# SM 18:2;O2/20:0

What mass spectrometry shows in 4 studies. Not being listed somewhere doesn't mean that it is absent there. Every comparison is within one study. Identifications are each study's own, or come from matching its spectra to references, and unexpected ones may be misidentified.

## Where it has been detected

  blood plasma (Homo sapiens) | 1 study
  milk (Mus musculus) | 1 study
  eye (Mus musculus) | 1 study
  bone marrow-derived megakaryocytes (Mus musculus) | 1 study